## Metabolites in culture medium of human HepaRG cells after 1 h with DMSO solvent control

HepaRG is a human liver progenitor cell line that can be differentiated into hepatocyte-like cells that express drug-metabolising enzymes. Differentiated cells grown in Williams E medium with serum, insulin, hydrocortisone and antibiotics received 0.1% DMSO as the solvent control in a time-course study of the pesticide tebufenpyrad. Tebufenpyrad inhibits mitochondrial complex I. Culture medium was collected after 1 h.

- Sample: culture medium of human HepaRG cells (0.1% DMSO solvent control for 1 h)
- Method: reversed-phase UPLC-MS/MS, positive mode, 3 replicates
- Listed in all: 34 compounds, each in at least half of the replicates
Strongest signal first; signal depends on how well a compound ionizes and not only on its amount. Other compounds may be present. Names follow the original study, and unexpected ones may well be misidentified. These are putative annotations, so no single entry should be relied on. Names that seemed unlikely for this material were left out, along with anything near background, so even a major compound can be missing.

| Rank | Molecule |
| --- | --- |
| 1 | Penicillin G |
| 2 | Tryptophan |
| 3 | Phenol red |
| 4 | Phenylalanine |
| 5 | 4-Acetamidobutanoic acid |
| 6 | Leucine |
| 7 | Nicotinamide |
| 8 | Tyrosine |
| 9 | Arginine |
| 10 | Adenosine |
| 11 | Glutamine |
| 12 | Methionine |
| 13 | Lysine |
| 14 | 5-Methyluridine |
| 15 | Valine |
| 16 | Kynurenine |
| 17 | Riboflavin |
| 18 | Pyridoxal |
| 19 | Threonine |
| 20 | Dihydroxyacetone phosphate |
| 21 | Histidine |
| 22 | Glutamic acid |
| 23 | Gln-Gly |
| 24 | N-Acetylphenylalanine |
| 25 | 4-Methyl-5-thiazoleethanol |
| 26 | N1-Methyl-4-pyridone-3-carboxamide |
| 27 | Tyr-Glu |
| 28 | 4-Pyridoxic acid |
| 29 | 1-Methylnicotinamide |
| 30 | N1-Acetylspermidine |
| 31 | beta-Alanine |
| 32 | Kynurenic acid |
| 33 | Indole-3-acetic acid |
| 34 | Phe-Met |

The list is led by ingredients of the medium: the antibiotic penicillin G, the pH indicator phenol red, and amino acids such as tryptophan, phenylalanine and leucine. After only one hour of exposure, the composition still largely reflects the supplied medium. Cell-derived products such as kynurenine, 1-methylnicotinamide and N1-acetylspermidine are present only at low levels.